Targeted LC-MS/MS of methionine and glutathione-cycle metabolites in serum of adolescent girls with hyperinsulinaemic androgen excess versus healthy controls

Girls with hyperinsulinaemic androgen excess, the central feature of polycystic ovary syndrome, face later risks of infertility, metabolic syndrome and type 2 diabetes. Serum from non-obese affected adolescents, sampled before treatment, was compared with that of matched healthy classmates. A triple-quadrupole method in multiple-reaction-monitoring mode quantified a chosen panel of metabolites linked to methionine oxidation and glutathione synthesis.

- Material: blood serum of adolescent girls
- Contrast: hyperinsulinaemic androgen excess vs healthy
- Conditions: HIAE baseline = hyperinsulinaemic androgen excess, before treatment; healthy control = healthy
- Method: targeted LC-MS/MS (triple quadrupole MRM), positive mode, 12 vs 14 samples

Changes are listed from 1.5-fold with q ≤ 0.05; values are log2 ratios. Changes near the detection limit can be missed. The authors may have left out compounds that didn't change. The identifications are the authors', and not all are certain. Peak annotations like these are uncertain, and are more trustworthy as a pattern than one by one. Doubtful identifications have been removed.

Of 8 compounds compared, 4 were higher and 1 lower in “HIAE baseline” than in “healthy control”.

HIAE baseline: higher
metabolite	log2 fold change
gamma-Glu-Cys	+0.8
Pyroglutamic acid	+0.7
Methionine sulfoxide	+0.7
Glutamic acid	+0.6

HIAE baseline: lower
compound	log2 fold change
Methionine	-2.2

Methionine shows the largest shift, lower in the affected girls, while methionine sulfoxide is higher. γ-Glutamylcysteine, pyroglutamic acid and glutamate, intermediates of the γ-glutamyl cycle that makes glutathione, are also higher.